== TG 20:0_32:2 ==

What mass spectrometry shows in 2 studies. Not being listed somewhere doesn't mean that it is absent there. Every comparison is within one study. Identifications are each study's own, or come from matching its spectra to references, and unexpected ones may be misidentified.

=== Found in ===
• breast cancer cell lines (Homo sapiens): 1 study
• EO771 cells (Mus musculus): 1 study

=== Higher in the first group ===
• mouse EO771 breast cancer cells; palmitoleic acid (5 µM, 2 days) vs DMSO: 6.6× (n=3)